## Pregnenediol sulfate

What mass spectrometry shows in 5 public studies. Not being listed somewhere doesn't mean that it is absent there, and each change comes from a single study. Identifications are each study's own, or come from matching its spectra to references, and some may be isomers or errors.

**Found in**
• blood plasma (Homo sapiens) | 4 studies
• feces (Homo sapiens) | 1 study

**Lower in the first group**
• transplant recipients at acute GVHD onset vs healthy sibling donors [human EDTA blood plasma from adults in HLA-identical sibling stem cell transplant pairs]: 1.5x (n=26)